# PS 18:1_18:2

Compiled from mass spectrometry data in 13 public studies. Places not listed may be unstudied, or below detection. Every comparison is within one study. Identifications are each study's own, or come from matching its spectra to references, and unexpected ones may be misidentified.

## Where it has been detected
* cultured cells (Candida albicans)	2 studies
* whole organism (Aphis gossypii)	1 study
* whole adult (Drosophila melanogaster)	1 study
* cancer-associated adipocytes (Mus musculus)	1 study
* skin wound (Mus musculus)	1 study
* milk (Mus musculus)	1 study
* kidney (Mus musculus)	1 study
* bone marrow-derived megakaryocytes (Mus musculus)	1 study
* alveolar macrophages (Mus musculus)	1 study
* skeletal muscle satellite cells (Ovis aries)	1 study
* larva (Tenebrio molitor)	1 study

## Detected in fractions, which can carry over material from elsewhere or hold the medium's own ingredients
* flight muscle, mitochondria (Drosophila melanogaster)	1 study

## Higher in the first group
* mitochondria isolated from flight muscle of adult Drosophila melanogaster (5 days post-eclosion); muscle PSS overexpression vs driver control: 2.3× (n=3)
* biofilm-infected diabetic skin wound tissue of C57BL/6J mice; Rhein hydrogel vs vehicle: 1.6× (n=3)

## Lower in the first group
* kidneys of male C57BL/6J mice; ischemia-reperfusion injury (45 days) vs uninjured, aged mice: 2.1× (n=3)